== TG 18:1_36:5 ==

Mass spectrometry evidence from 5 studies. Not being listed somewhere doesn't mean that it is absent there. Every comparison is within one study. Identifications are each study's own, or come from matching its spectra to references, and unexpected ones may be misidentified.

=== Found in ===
  N/TERT-1 cells (Homo sapiens): 1 study
  blood serum (Homo sapiens): 1 study
  blood plasma (Homo sapiens): 1 study
  breast cancer cell lines (Homo sapiens): 1 study
  EO771 cells (Mus musculus): 1 study

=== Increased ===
  6 months after COVID-19 hospitalization vs healthy controls — EDTA blood plasma of adults — 1.6x (n=28)
  palmitoleic acid (5 µM, 2 days) vs DMSO — mouse EO771 breast cancer cells — 9.1x (n=3)